Title: Annotated metabolites in leaves of Vernonanthura phosphorica (Asteraceae)

Leaves of Vernonanthura phosphorica, a Brazilian member of the daisy family, were dried and ground. They were extracted with 80% ethanol, defatted with hexane, and profiled by liquid chromatography with high-resolution Orbitrap mass spectrometry. The work was part of a screen of Asteraceae extracts for inhibitors of Leishmania major dihydroorotate dehydrogenase, an enzyme of de novo pyrimidine synthesis.

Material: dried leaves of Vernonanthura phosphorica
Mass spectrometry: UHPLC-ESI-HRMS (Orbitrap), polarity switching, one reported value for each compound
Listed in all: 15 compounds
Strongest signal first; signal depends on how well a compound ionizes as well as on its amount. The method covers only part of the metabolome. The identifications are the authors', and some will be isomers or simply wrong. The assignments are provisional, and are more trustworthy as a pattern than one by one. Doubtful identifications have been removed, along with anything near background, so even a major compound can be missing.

rank,metabolite
1,Cryptochlorogenic acid
2,Quinic acid
3,"1,5-Dicaffeoylquinic acid"
4,"3,5-Dicaffeoylquinic acid"
5,Isochlorogenic acid B
6,Luteolin
7,Isorhamnetin
8,"4,5-Dicaffeoylquinic acid"
9,5-Caffeoylquinic acid
10,Hispidulin
11,Rhamnocitrin
12,Quercitrin
13,Apigenin
14,Astragalin
15,Apigenin 7-glucoside

Alongside quinic acid and several mono- and dicaffeoylquinic acids, this extract contains a range of flavonoids. These include the aglycones luteolin, isorhamnetin, hispidulin, rhamnocitrin and apigenin, together with glycosides such as quercitrin, astragalin and apigenin 7-glucoside. The isomer assignments are tentative, and ion intensities are not directly comparable between compounds.